== Safflower rhizosphere soil metabolites: tobacco–safflower rotation at Longpan versus soybean–safflower rotation at Chenghai ==

Rhizosphere soil from flowering safflower (Carthamus tinctorius) was compared between two field sites in Yunnan that also differ in cropping history. At Longpan, safflower followed tobacco. At Chenghai, it followed soybean, a nitrogen-fixing legume. Each sample pools the root-adhering soil of fifteen plants from one plot, and extracts were profiled by untargeted LC-MS in negative ion mode.

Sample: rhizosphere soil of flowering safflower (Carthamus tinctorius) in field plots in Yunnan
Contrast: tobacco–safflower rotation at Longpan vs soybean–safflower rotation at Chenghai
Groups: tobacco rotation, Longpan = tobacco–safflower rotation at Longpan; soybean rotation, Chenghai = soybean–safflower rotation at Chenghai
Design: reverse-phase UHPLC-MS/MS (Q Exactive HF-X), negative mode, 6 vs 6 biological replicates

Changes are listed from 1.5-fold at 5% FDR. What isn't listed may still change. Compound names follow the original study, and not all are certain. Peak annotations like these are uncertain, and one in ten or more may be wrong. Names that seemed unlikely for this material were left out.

Of 25 compounds compared, 8 were higher and 10 lower in “tobacco rotation, Longpan” than in “soybean rotation, Chenghai”.

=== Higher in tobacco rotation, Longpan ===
compound	fold_change	consistent_replicates
Glutamic acid	31x	6/6
LPE 16:0	11x	6/6
LPE 16:1	9.4x	6/6
LPE 18:1	6.4x	6/6
Rhamnose	3.5x	6/6
9,10-DiHOME	3.4x	6/6
LPE 18:2	2.4x	6/6
Uridine	1.9x	6/6

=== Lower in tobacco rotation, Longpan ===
molecule	fold_change	consistent_replicates
Allantoin	80x	6/6
3-Hydroxydecanoic acid	9.3x	6/6
Caffeic acid	4.5x	6/6
3-Hydroxybenzoic acid	3.3x	6/6
Fumaric acid	2.8x	6/6
Guanosine	2.5x	6/6
Malic acid	1.9x	6/6
Myristic acid	1.6x	6/6
Salicylic acid	1.6x	6/6
Inosine	1.6x	6/6

Four lysophosphatidylethanolamines are higher at Longpan: LPE 16:0 about 11-fold, LPE 16:1 about 9-fold, LPE 18:1 about 6-fold and LPE 18:2 about 2-fold. Glutamic acid is about 31-fold higher there. Allantoin, a purine breakdown product, is about 80-fold lower at Longpan, and several phenolic acids are lower too. Site and previous crop change together here, so soil type, climate and management cannot be separated from the rotation itself.